Title: Liver metabolites in Ace2 knockout versus wild-type C57BL/6J mice (negative-ion LC-MS)

This comparison uses liver from mice lacking angiotensin-converting enzyme 2 (ACE2) and from wild-type controls, all on a C57BL/6J background. ACE2 converts angiotensin II to angiotensin-(1-7), counterbalancing the pressor arm of the renin-angiotensin system. In the intestine, ACE2 also partners with the neutral amino acid transporter B0AT1. Perfused livers were extracted with cold organic solvent and profiled by untargeted negative-mode reverse-phase LC-MS.

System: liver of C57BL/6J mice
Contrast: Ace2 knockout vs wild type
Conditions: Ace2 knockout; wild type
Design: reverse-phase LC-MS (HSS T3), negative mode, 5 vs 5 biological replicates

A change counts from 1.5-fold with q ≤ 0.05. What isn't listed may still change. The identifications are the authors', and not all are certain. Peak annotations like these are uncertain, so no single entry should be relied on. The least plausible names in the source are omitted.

Of 121 compounds tested, 13 were higher and 5 lower in “Ace2 knockout” than in “wild type”.

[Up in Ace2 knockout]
Phenol sulfate | 4.3x, 5/5 agree
Ala-Pro | 3.8x, 5/5 agree
Indoxyl sulfate | 3.5x, 5/5 agree
Glycerophosphocholine | 2.7x, 5/5 agree
Pro-Gln | 2.6x, 5/5 agree
gamma-Glu-Val | 2.1x, 5/5 agree
IMP | 2x, 5/5 agree
gamma-Glu-Leu | 2x, 5/5 agree
gamma-Glu-Gly | 1.9x, 5/5 agree
Ser-Leu | 1.9x, 5/5 agree
Ala-Leu | 1.8x, 5/5 agree
N-Acetylneuraminic acid | 1.7x, 5/5 agree
Ile-Val | 1.7x, 5/5 agree

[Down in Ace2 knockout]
Indolelactic acid | 2.7x, 5/5 agree
Stearic acid | 1.8x, 5/5 agree
4-Acetamidobutanoic acid | 1.7x, 5/5 agree
Isovalerylglycine | 1.7x, 5/5 agree
LPI 16:0 | 1.7x, 5/5 agree

Among the largest increases in the knockout are phenol sulfate and indoxyl sulfate, which are host conjugates of gut-bacterial aromatic metabolites, while indolelactic acid is lower. Several short dipeptides and gamma-glutamyl dipeptides are also higher. Because several of the changes involve gut-derived compounds, differences in gut microbiota between the genotype groups, which can arise if they were not littermates, may contribute alongside loss of ACE2 itself.